Title: Metabolites annotated in the liquid phase of lab-scale anaerobic digesters fed with food waste

Batch anaerobic digesters were inoculated with methanogenic sludge, fed with mashed food waste and incubated at 35 °C for about nine weeks, with cell-free supernatant sampled weekly. Some digesters served as uninhibited controls. Others received ammonium carbonate, ammonium chloride or diammonium phosphate to reach a total ammonia nitrogen level known to inhibit methanogenesis, which makes it possible to separate the effect of ammonia from that of the accompanying anion. The supernatants were profiled by hydrophilic-interaction liquid chromatography coupled to positive-mode mass spectrometry, and selected features were annotated using tandem mass spectra.

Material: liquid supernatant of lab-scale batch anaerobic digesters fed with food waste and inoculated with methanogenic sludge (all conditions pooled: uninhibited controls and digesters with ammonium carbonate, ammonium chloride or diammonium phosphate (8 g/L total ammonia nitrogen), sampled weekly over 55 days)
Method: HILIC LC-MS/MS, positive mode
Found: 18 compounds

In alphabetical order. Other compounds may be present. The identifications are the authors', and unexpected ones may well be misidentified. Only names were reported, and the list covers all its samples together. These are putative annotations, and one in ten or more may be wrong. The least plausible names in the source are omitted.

5-Aminopentanoic acid
Adenine
Adenosine
Arginine
Betaine
Carnitine
Carnosine
Deoxycarnitine
Glutamic acid
Glycerophosphocholine
Guanine
Histamine
Isoleucine
Phenethylamine
Phenylalanine
Tryptophan
Tyrosine
Urocanic acid

Most of the annotated compounds are amino acids or products of their microbial breakdown. Examples include 5-aminopentanoic acid from lysine, urocanic acid and histamine from histidine, and phenethylamine from phenylalanine, all consistent with fermentation of protein-rich waste. Carnitine and carnosine are typical of animal-derived food. The list pools all conditions and time points and carries no amounts, so it says nothing about when or where each compound is most abundant.